TG 47:2

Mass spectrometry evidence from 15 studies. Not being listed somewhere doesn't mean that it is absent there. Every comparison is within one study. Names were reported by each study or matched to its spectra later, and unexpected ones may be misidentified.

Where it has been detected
* blood plasma (Homo sapiens); 3 studies
* whole body (Anopheles coluzzii with Plasmodium falciparum); 1 study
* young adult (Caenorhabditis elegans); 1 study
* adult (Caenorhabditis elegans); 1 study
* peripheral blood mononuclear cells (Homo sapiens); 1 study
* Huh7 cells (Homo sapiens); 1 study
* skeletal muscle (Homo sapiens); 1 study
* heart left ventricle (Homo sapiens); 1 study
* urine (Homo sapiens); 1 study
* breast milk (Homo sapiens); 1 study
* esophageal squamous cell carcinoma cells (Homo sapiens); 1 study
* OVCAR-8 cells (Homo sapiens); 1 study
* monocyte-derived macrophages (Homo sapiens with Mycobacterium tuberculosis); 1 study